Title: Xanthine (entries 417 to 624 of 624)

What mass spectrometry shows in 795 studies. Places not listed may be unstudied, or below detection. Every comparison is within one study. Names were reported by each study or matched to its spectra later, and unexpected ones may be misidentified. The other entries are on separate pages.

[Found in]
• seminal plasma (Tursiops truncatus)	1 study
• seed (Vicia faba)	1 study
• grape must (Vitis vinifera with Saccharomyces cerevisiae)	1 study
• cultured cells (Yarrowia lipolytica)	1 study
• leaf (Zea mays)	1 study
• fermented mung bean sour liquid (microbial community with Vigna radiata)	1 study
• salt marsh sediment (microbial community)	1 study
• grassland soil (microbial community)	1 study
• compost (microbial community)	1 study
• aerobic granular sludge (microbial community)	1 study
• enrichment culture (microbial community)	1 study
• hindgut (microbial community with Apis mellifera)	1 study
• facial skin (microbial community with Mus musculus)	1 study
• anaerobic microcosm (microbial community)	1 study
• plastisphere (microbial community)	1 study
• rhizosphere soil (microbial community with Carthamus tinctorius)	1 study
• compost (microbial community with Agaricus bisporus)	1 study
• fermented vegetable (microbial community with Brassica napus with Allium chrysanthum)	1 study
• seawater (microbial community)	1 study
• kefir (microbial community with Bos taurus)	1 study
• supragingival dental plaque (microbial community with Homo sapiens)	1 study
• stinky tofu brine (microbial community with Glycine max)	1 study
• coastal seawater (microbial community)	1 study
• hindgut (microbial community with Bombus terrestris)	1 study
• rhizosphere soil (microbial community with Glycine max)	1 study

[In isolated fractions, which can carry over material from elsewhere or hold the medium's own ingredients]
• cultured cells, culture medium (Saccharomyces cerevisiae)	2 studies
• cultured cells, culture medium (Acinetobacter lwoffii)	1 study
• cell suspension culture, soluble fraction (Arabidopsis thaliana)	1 study
• cultured cells, culture medium (Aspergillus fumigatus)	1 study
• cultured cells, extracellular vesicles (Bacillus subtilis)	1 study
• cultured cells, culture medium (Bacillus subtilis)	1 study
• root apoplastic fluid, culture medium (Brassica rapa with Pseudomonas sp.)	1 study
• jejunum, mucus (Camelus bactrianus)	1 study
• ileum, mucus (Camelus bactrianus)	1 study
• flower, culture medium (Dendrobium officinale)	1 study
• culture medium (Enterobacter ludwigii)	1 study
• cultured cells, culture medium (Enterococcus faecalis)	1 study
• cultured cells, culture medium (Enterococcus faecium)	1 study
• leaf, nanovesicles (Eruca vesicaria subsp. sativa)	1 study
• cultured cells, cell extract (Escherichia coli)	1 study
• cultured cells, culture medium (Escherichia coli)	1 study
• cultured cells, outer membrane vesicles (Escherichia coli)	1 study
• culture medium (Escherichia coli)	1 study
• cell lysate, cell extract (Escherichia coli)	1 study
• seawater, dissolved metabolites (Gorgonia ventalina)	1 study
• root exudate (Haloxylon ammodendron)	1 study
• PANC-1 cells, culture medium (Homo sapiens)	1 study
• Ect1/E6E7 cells, culture medium (Homo sapiens)	1 study
• Ect1/E6E7 cells, culture medium (Homo sapiens with Acinetobacter lwoffii)	1 study
• urine, extracellular vesicles (Homo sapiens)	1 study
• glioblastoma stem cells, culture medium (Homo sapiens with Rattus norvegicus)	1 study
• adipocytes, culture medium (Homo sapiens)	1 study
• gastric cancer organoids, culture medium (Homo sapiens)	1 study
• HepG2 cells, culture medium (Homo sapiens)	1 study
• HCE-T cells, culture medium (Homo sapiens)	1 study
• red blood cells, erythrocytes (Homo sapiens)	1 study
• HepaRG cells, culture medium (Homo sapiens)	1 study
• cultured cells, culture medium (Lacticaseibacillus rhamnosus)	1 study
• cultured cells, outer membrane vesicles (Lactococcus lactis)	1 study
• cultured cells, culture medium (Limosilactobacillus fermentum)	1 study
• root exudate, culture medium (Medicago sativa)	1 study
• cultured cells, culture medium (Micromonas pusilla)	1 study
• cultured cells, culture medium (Morganella morganii)	1 study
• bone marrow-derived macrophages, culture medium (Mus musculus)	1 study
• MSIE cells, culture medium (Mus musculus)	1 study
• root, root exudates (Musa acuminata)	1 study
• seawater, dissolved metabolites (Porites astreoides)	1 study
• cultured cells, culture medium (Proteus mirabilis)	1 study
• cultured cells, culture medium (Providencia stuartii)	1 study
• cultured cells, culture medium (Pseudarthrobacter oxydans)	1 study
• seawater, dissolved metabolites (Pseudodiploria strigosa)	1 study
• brain organoids, culture medium (Rattus norvegicus)	1 study
• cultured cells, culture medium (Rhizopus microsporus)	1 study
• cultured cells, culture medium (Saccharomyces cerevisiae with Weissella confusa)	1 study
• seawater, dissolved metabolites (Siderastrea siderea)	1 study
• cultured cells, culture medium (Staphylococcus saprophyticus)	1 study
• cultured cells, culture medium (Streptomyces sp. HU2014)	1 study
• cultured cells, culture medium (Trypanosoma congolense)	1 study
• culture medium (Trypanosoma congolense)	1 study
• cultured cells, culture medium (Weissella confusa)	1 study
• cultured cells, culture medium (microbial community)	1 study
• synthetic bacterial community culture, culture medium (microbial community)	1 study
• sponge-associated seawater, dissolved organic matter (microbial community with Iotrochota birotulata)	1 study
• sponge-associated seawater, dissolved organic matter (microbial community with Ircinia strobilina)	1 study
• sponge-associated seawater, dissolved organic matter (microbial community with Niphates digitalis)	1 study
• coral reef seawater, dissolved organic matter (microbial community)	1 study
• gut microbiome culture, culture medium (microbial community)	1 study
• coral reef seawater, dissolved fraction (microbial community)	1 study
• seawater, dissolved metabolites (microbial community)	1 study
• hydrothermal vent fluid, dissolved organic matter (microbial community)	1 study
• biological soil crust, soil water (microbial community)	1 study

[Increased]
• Fusarium graminearum co-culture 24 h vs 0 h [anthers of Triticum aestivum plants at flowering]: 10x (n=3)
• stationary phase vs exponential phase, axenic amastigotes [axenic amastigotes of Leishmania lainsoni EGFP clone]: 6.8x (n=4)
• nano-functionalized LGG (PDMF@LGG) vs plain LGG, on high-choline diet [serum of male ApoE-/- mice fed a high-choline diet]: 11x (n=3)
• after maximal exercise vs at rest, endurance athletes [venous blood serum of healthy adult men]: 1.6x (n=11)
• liver cirrhosis vs healthy [human blood serum]: 1.6x (n=26)
• low florfenicol vs none, both with PLA microplastics [Auxenochlorella pyrenoidosa cells from 60-day co-cultures with lake-water bacteria]: 2.7x (n=3)
• broth after Fusobacterium mortiferum growth vs uninoculated broth [brain heart infusion broth culture medium of Fusobacterium mortiferum ATCC 25557]: 1.9x (n=4)
• ssrA (tmRNA) deletion vs wild type [Aeromonas veronii C4 cells]: 1.6x (n=6)
• saline-alkali stress (pH 8.5, 0.5% NaCl) vs normal medium [colonies of Bacillus siamensis BT-9-1 grown on YM agar]: 2.2x (n=3)
• uric acid (6400 µmol/L, 48 h) vs MRS medium alone [conditioned MRS medium of Lacticaseibacillus rhamnosus M2b cultures]: 1.6x (n=6)
• day 6 stationary phase vs exponential growth, control [Saccharomyces cerevisiae cells expressing analog-sensitive PKA]: 57x (n=4)
• Sphingomonas paucimobilis-conditioned vs uninoculated LB medium [LB broth culture supernatant for Sphingomonas paucimobilis]: 1.7x (n=3)
• nitrogen stress vs nutrient replete [cultured cells of the haptophyte Prymnesium (Chrysochromulina) polylepis CCMP1757]: 3.3x (n=3)
• 42 °C vs 37 °C, both on glucose [Escherichia coli K-12 cells grown in shake flasks]: 1.6x (n=3)
• live P. distasonis culture vs heat-killed inoculum (24 h in BHI) [BHI culture supernatant of Parabacteroides distasonis NSP007]: 4.6x (n=3)
• UV-B for 2 h vs control light at 2 h [Mesotaenium endlicherianum SAG 12.97 cells grown on solid medium]: 13x (n=3)
• UV-B for 3 h vs control light at 3 h [Mesotaenium endlicherianum SAG 12.97 cells grown on solid medium]: 15x (n=3)
• 3 h UV-B vs control light, at 4 h [Mesotaenium endlicherianum SAG 12.97 cells grown on solid medium]: 6.3x (n=3)
• 3 h UV-B vs control light, at 5 h [Mesotaenium endlicherianum SAG 12.97 cells grown on solid medium]: 4x (n=3)
• 3 h UV-B vs control light, at 6 h [Mesotaenium endlicherianum SAG 12.97 cells grown on solid medium]: 3.1x (n=3)
• 50 vs 30 days after pollination [embryos of developing Juglans mandshurica fruit]: 9.1x (n=3)
• 70 vs 30 days after pollination [embryos of developing Juglans mandshurica fruit]: 31x (n=3)
• maternal AgTL2 knockdown vs dsGFP control, embryos at 36-38 h after laying [embryos laid by blood-fed Anopheles gambiae females]: 5x (n=3)
• 22-24 h vs 4-6 h after laying, dsGFP control embryos [embryos laid by blood-fed Anopheles gambiae females]: 4.6x (n=3)
• 36-38 h vs 4-6 h after laying, dsGFP control embryos [embryos laid by blood-fed Anopheles gambiae females]: 2.4x (n=3)
• control purified diet vs chow [feces of mice]: 8.2x (n=5)
• 1% mucin in drinking water (1 month) vs normal water [feces of male C57BL/6N mice]: 1.7x (n=5)
• preventive D-lactate-free probiotic vs none, both with DSS colitis [feces of adult C57BL/6J mice]: 1.6x (n=10)
• therapeutic D-lactate-free probiotic vs none, both with DSS colitis [feces of adult C57BL/6J mice]: 2.1x (n=10)
• fermentation day 5 vs day 0 [Huang Suan fermented vegetable made from young rapeseed pods and Allium chrysanthum]: 3.9x (n=3)
• fermentation day 10 vs day 0 [Huang Suan fermented vegetable made from young rapeseed pods and Allium chrysanthum]: 2.8x (n=3)
• fermentation day 15 vs day 0 [Huang Suan fermented vegetable made from young rapeseed pods and Allium chrysanthum]: 3.7x (n=3)
• fermentation day 20 vs day 0 [Huang Suan fermented vegetable made from young rapeseed pods and Allium chrysanthum]: 3.4x (n=3)
• 7,8-dihydroxyflavone vs no compound [culture supernatant of mouse gut bacteria grown in vitro]: 2.3x (n=3)
• Vibrio parahaemolyticus challenge vs saline, both with control dsRNA [hemolymph plasma of Pacific white shrimp (Litopenaeus vannamei)]: 12x (n=6)
• Semen Cuscutae flavonoids 120 mg/kg daily vs saline, both under chronic unpredictable mild stress [hippocampus of male C57BL/6J mice]: 1.7x (n=6)
• CHML knockout vs parental [human Huh7 hepatocellular carcinoma cells]: 2.2x (n=6)
• hyperosmotic 480 mOsm vs 280 mOsm control (24 h) [human IOBA-NHC conjunctival epithelial cells]: 1.9x (n=5)
• glo1/akr1a1a double knockout vs wild type [whole zebrafish larvae at 4 days post fertilization]: 3.8x (n=4)
• P. syringae infection 12 h vs 0 h, Col-0 [rosette leaves of four-week-old Arabidopsis thaliana plants]: 1.5x (n=6)
• P. syringae DC3000 vs mock (72 h), cdk8 mutant [leaves of 5-week-old Arabidopsis thaliana plants (Col-0 background)]: 1.7x (n=4)
• Btg2 knockout vs wild type, both after hepatic ischemia-reperfusion [liver of mice after hepatic ischemia-reperfusion]: 1.7x (n=5)
• lethal-dose etomidate vs control [right hepatic lobe of mice]: 1.5x (n=5)
• early-stage lung adenocarcinoma tumour vs paired normal adjacent tissue [resected lung tissue from patients with early-stage lung adenocarcinoma]: 3.7x (n=65)
• 2 mM butyrate (2 days) vs untreated [culture medium (<3 kDa fraction) of immortalized mouse small intestinal epithelial (MSIE) cells]: 1.8x (n=4)
• co-culture with Bacillus SG15 vs seawater, 32 days [polyps of the moon jellyfish Aurelia coerulea]: 1.9x (n=6)
• Hi-MYC vs wild type, both on control diet [dorsolateral prostate lobes of 24-week-old FVB mice]: 1.8x (n=6)
• Hi-MYC vs wild type, both on high-fat diet [dorsolateral prostate lobes of 24-week-old FVB mice]: 2.2x (n=6)
• 200 mM NaCl vs water (1 day) [roots of Cucurbita pepo cv. Xinhu 105 seedlings]: 2.5x (n=3)
• summer heat stress vs normal period, heifers [rumen fluid of Holstein heifers]: 1.6x (n=6)
• lactating cows vs growing heifers, normal period [rumen fluid of lactating Holstein cows vs rumen fluid of Holstein growing heifers]: 3.1x (n=6)
• storage at 20 °C for 8 days vs day 0 [preservative-free low-temperature pork sausage in natural porcine casing]: 2.3x (n=6)
• storage at 20 °C for 10 days vs day 0 [preservative-free low-temperature pork sausage in natural porcine casing]: 2.4x (n=6)
• storage at 20 °C for 12 days vs day 0 [preservative-free low-temperature pork sausage in natural porcine casing]: 2.5x (n=6)
• 45 vs 30 days after anthesis, grain cultivar QiDou No.2 [developing seeds of Vicia faba]: 5.9x (n=6)
• 30 days vs 0 days of fermentation [Changsha stinky tofu fermentation brine]: 1.6x (n=6)
• 45 days vs 0 days of fermentation [Changsha stinky tofu fermentation brine]: 1.7x (n=6)
• sonication 30 min at 20 °C vs no sonication [tempe made from Glycine max soybeans fermented with a Rhizopus starter]: 1.8x (n=3)
• sonication 45 min at 20 °C vs no sonication [tempe made from Glycine max soybeans fermented with a Rhizopus starter]: 1.8x (n=3)

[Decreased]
• Newcastle disease virus infection (MOI 3, 24 h) vs mock [human A549 lung carcinoma cells]: 1.8x (n=5)
• 10 mM lactic acid vs control medium (12 days) [human T cells expanded in culture from peripheral blood mononuclear cells after anti-CD3/CD28 activation]: 5x (n=4)
• thoracic aortic aneurysm vs non-diseased aorta [surgically resected human ascending aorta tissue]: 2x (n=21)
• 30 days after discharge vs acute COVID-19 [blood plasma of patients with non-severe COVID-19]: 1.8x (n=40)
• Nitroproston vs saline vehicle, 2 min after injection [blood plasma of adult Chinchilla rabbits]: 1.7x (n=6)
• Nitroproston vs saline vehicle, 4 min after injection [blood plasma of adult Chinchilla rabbits]: 2.6x (n=6)
• Nitroproston vs saline vehicle, 6 min after injection [blood plasma of adult Chinchilla rabbits]: 3.7x (n=6)
• Nitroproston vs saline vehicle, 8 min after injection [blood plasma of adult Chinchilla rabbits]: 2.6x (n=6); this study has 3 more such comparisons
• B. infantis YLGB-1496 low dose vs saline, both with experimental NEC [blood serum of 13-day-old neonatal mice]: 3.6x (n=4)
• intratracheal LPS (8 h) vs saline [serum of male C57BL/6 mice]: 6.6x (n=5)
• critical vs asymptomatic COVID-19 [serum of adult COVID-19 patients without major comorbidities]: 2.3x (n=5)
• fatal vs asymptomatic COVID-19 [serum of adult COVID-19 patients without major comorbidities]: 1.7x (n=16)
• pulmonary tuberculosis vs healthy [serum of adults]: 2x (n=13)
• Coxsackievirus A6 infection (5 dpi) vs uninfected [brain of ICR mice]: 1.7x (n=6)
• high-fat diet vs normal chow, both under normal light/dark cycle [cecal contents of male C57BL/6J mice]: 2.4x (n=6)
• DSS-induced colitis vs healthy control [colon tissue of male C57BL/6 mice]: 34x (n=6)
• ASN2 deletion vs wild type, both 3 h in DMEM [Candida glabrata cells incubated in DMEM]: 1.8x (n=6)
• nitrogen stress vs nutrient replete [cultured cells of the coccolithophore Gephyrocapsa oceanica RCC1303]: 2.1x (n=3)
• phosphorus stress vs nutrient replete [cultured cells of the coccolithophore Gephyrocapsa oceanica RCC1303]: 6.1x (n=3)
• pooled human serum vs RPMI medium (2 h) [cells of the clinical Escherichia coli isolate B36]: 3.1x (n=6)
• pooled human serum vs RPMI medium (2 h) [cells of the clinical Escherichia coli isolate MS14387]: 2.5x (n=6)
• RPMI + galactose vs RPMI + glucose [cells of Streptococcus pneumoniae blood isolate 4496 (serotype 1)]: 4.9x (n=6)
• RPMI + galactose vs RPMI + glucose [cells of Streptococcus pneumoniae blood isolate 4559 (serotype 14)]: 3x (n=6)
• RPMI + galactose vs RPMI + glucose [cells of Streptococcus pneumoniae ear isolate 947 (serotype 14)]: 2.7x (n=6)
• definitive endoderm vs pluripotent stem cells, wild type [definitive endoderm cells differentiated from human pluripotent stem cells vs human pluripotent stem cells]: 2.3x (n=8)
• bacteria plus yeast colonization vs germ-free, at 9 weeks [feces of gnotobiotic C57BL/6J mice]: 1.9x (n=4)
• bacteria plus yeasts vs yeasts alone, at 4 weeks [feces of gnotobiotic C57BL/6J mice]: 2.1x (n=3)
• antibiotic cocktail (3 days) vs untreated [faeces of 8-week-old male C57BL/6 mice]: 2.1x (n=38)
• antibiotic treatment vs untreated [feces of female C57BL/6J mice]: 2.1x (n=8)
• 6 h vs 1 h of fermentation [mung bean sour liquid, a traditionally fermented food]: 49x (n=6)
• 12 h vs 1 h of fermentation [mung bean sour liquid, a traditionally fermented food]: 340x (n=6)
• 24 h vs 1 h of fermentation [mung bean sour liquid, a traditionally fermented food]: 110x (n=6)
• hd4 mutant vs wild type [dehusked grain of Hassawi red rice (Oryza sativa)]: 2.2x (n=3)
• multiplex Hd2/Hd4/Hd5/GS3/GN1a/Sd1 mutant vs wild type [dehusked grain of Hassawi red rice (Oryza sativa)]: 1.5x (n=3)
• fumin mutant vs iso31 control [heads of mixed-sex adult Drosophila melanogaster on the iso31 background]: 60x (n=5)
• chronic unpredictable mild stress (4 weeks) vs unstressed control [hippocampus of male C57BL/6J mice]: 1.7x (n=6)
• K252a vs no K252a, both with hUC-MSC treatment and surgery [hippocampus of aged (18-month-old) male C57BL/6 mice]: 1.5x (n=4)
• loquat honey vs loquat nectar [mature loquat (Eriobotrya japonica) honey made by honey bees vs floral nectar of loquat (Eriobotrya japonica)]: 1.8x (n=3)
• PEG-6000 osmotic stress (96 h) vs before treatment [leaves of Zea mays B73 seedlings]: 8.2x (n=3)
• 48 h re-watering vs 96 h PEG-6000 osmotic stress [leaves of Zea mays B73 seedlings]: 2.8x (n=3)
• cultivar Hopi Red Dye vs Golden Giant [leaves of 2-month-old greenhouse-grown Amaranthus cruentus plants]: 1.5x (n=3)
• esca chlorotic leaves vs healthy vines [leaves of field-grown Vitis vinifera 'Malvasia Fina' vines]: 2.1x (n=6)
• P. syringae DC3000 vs mock (24 h), med18 mutant [leaves of 5-week-old Arabidopsis thaliana plants (Col-0 background)]: 1.6x (n=4)
• P. syringae DC3000 vs mock (24 h), med25 mutant [leaves of 5-week-old Arabidopsis thaliana plants (Col-0 background)]: 1.9x (n=4)
• P. syringae DC3000 vs mock (72 h), med25 mutant [leaves of 5-week-old Arabidopsis thaliana plants (Col-0 background)]: 1.5x (n=4)
• P. syringae DC3000 vs mock (24 h), cdk8 mutant [leaves of 5-week-old Arabidopsis thaliana plants (Col-0 background)]: 1.6x (n=4); this study has 2 more such comparisons
• stationary phase vs exponential phase, promastigotes [promastigotes of Leishmania lainsoni EGFP clone]: 5.9x (n=4)
• potassium antimonyl tartrate (48 h) vs untreated exponential phase, promastigotes [promastigotes of Leishmania lainsoni EGFP clone]: 2.5x (n=3)
• LPS (100 ng/ml, 24 h) vs untreated [polar metabolite extracts of mouse RAW 264.7 macrophage cells]: 3x (n=3)
• tobacco–safflower rotation at Longpan vs soybean–safflower rotation at Chenghai [rhizosphere soil of flowering safflower (Carthamus tinctorius) in field plots in Yunnan]: 3.1x (n=6)
• apple orchard intercropping at Lijiang vs soybean–safflower rotation at Chenghai [rhizosphere soil of flowering safflower (Carthamus tinctorius) in field plots in Yunnan]: 3.3x (n=6)
• cv. Zhaodong vs cv. Blue Moon, September (20 °C soil) [roots of field-grown Medicago sativa (alfalfa) on saline-alkali soil]: 1.5x (n=4)
• L. salivarius KS1018 1.5 × 10^9 CFU/day (56 days) vs no probiotic [rumen fluid of male Hu lambs]: 1.5x (n=7)
• 120 vs 90 days after planting [tubers of 'Tiegun' yam (Dioscorea polystachya)]: 1.8x (n=6)
• 150 vs 90 days after planting [tubers of 'Tiegun' yam (Dioscorea polystachya)]: 3.7x (n=6)
• 180 vs 90 days after planting [tubers of 'Tiegun' yam (Dioscorea polystachya)]: 13x (n=6)

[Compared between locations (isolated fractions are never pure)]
• anterior insular cortex vs parietal cortex [cerebral cortex of adult crab-eating macaques]: 1.9x higher (n=5)
• ileal vs duodenal Peyer's patches [Camelus bactrianus mucus]: 31x higher (n=6)